# Hydroxy-alpha-sanshool

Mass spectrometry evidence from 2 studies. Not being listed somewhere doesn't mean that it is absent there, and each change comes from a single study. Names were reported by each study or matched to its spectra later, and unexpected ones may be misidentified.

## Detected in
blood serum (Homo sapiens) | 1 study

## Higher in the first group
Zanthoxylum bungeanum essential oil 5 mL/kg vs basal diet alone, in rumen contents of 3-month-old male Small Tail Han lambs: 99× (n=5)
Zanthoxylum bungeanum essential oil 10 mL/kg vs basal diet alone, in rumen contents of 3-month-old male Small Tail Han lambs: 120× (n=5)
Zanthoxylum bungeanum essential oil 15 mL/kg vs basal diet alone, in rumen contents of 3-month-old male Small Tail Han lambs: 170× (n=5)